Title: S1P 18:1;O2

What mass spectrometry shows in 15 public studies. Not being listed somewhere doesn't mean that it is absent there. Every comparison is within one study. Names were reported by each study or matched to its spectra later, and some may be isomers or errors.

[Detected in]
* blood serum (Mus musculus) | 5 studies
* blood serum (Homo sapiens) | 2 studies
* blood plasma (Homo sapiens) | 1 study
* heart (Mus musculus) | 1 study
* inner ear (Mus musculus) | 1 study
* blood plasma (Mus musculus) | 1 study
* blood plasma (Rattus norvegicus) | 1 study
* blood plasma (Sus scrofa) | 1 study
* liver (Sus scrofa) | 1 study
* blood serum (Sus scrofa) | 1 study